FACS sorting versus direct pelleting: lipid changes in mouse peritoneal macrophages (negative-mode LC-MS)

Thioglycollate-elicited peritoneal macrophages from C57BL/6 mice were split into equal portions. One portion was pelleted and snap-frozen at once, and another was resuspended in PBS and passed through a FACS sorter without staining or gating before freezing. The comparison isolates the effect of the sorting procedure itself on cellular lipids.

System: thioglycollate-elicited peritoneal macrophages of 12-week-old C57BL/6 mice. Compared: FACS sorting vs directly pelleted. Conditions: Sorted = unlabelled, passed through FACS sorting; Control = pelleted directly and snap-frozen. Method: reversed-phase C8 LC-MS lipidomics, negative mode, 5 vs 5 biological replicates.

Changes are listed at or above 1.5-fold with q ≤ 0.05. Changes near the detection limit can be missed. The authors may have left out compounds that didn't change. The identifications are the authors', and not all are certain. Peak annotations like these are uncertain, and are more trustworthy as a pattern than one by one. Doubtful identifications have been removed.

Of 16 compounds tested, 2 were higher and 12 lower in “Sorted” than in “Control”.

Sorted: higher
• PI 38:2 — 2.1×, 5/5 agree
• PE 34:3 — 2.1×, 5/5 agree

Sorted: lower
• PI 40:4 — 8.9×, 5/5 agree
• PS 42:4 — 5.7×, 5/5 agree
• PS 40:4 — 4.9×, 5/5 agree
• PE P-40:3 — 4.2×, 5/5 agree
• PS 40:5 — 3.7×, 5/5 agree
• PE 38:2 — 2.9×, 4/5 agree
• PE 38:5 — 2.7×, 5/5 agree
• Fumaric acid — 2.3×, 5/5 agree
• Glycerophosphoethanolamine — 2.3×, 5/5 agree
• PE P-42:6 — 2.1×, 5/5 agree
• LPA 18:0 — 1.9×, 5/5 agree
• PE P-40:4 — 1.7×, 5/5 agree

Most changes are decreases, led by polyunsaturated phosphatidylinositol and phosphatidylserine species such as PI 40:4 and PS 42:4, together with several ethanolamine phospholipids and plasmalogens. The sorted cells also spent extra time in suspension, so the changes reflect the whole sorting workflow and not the instrument passage alone.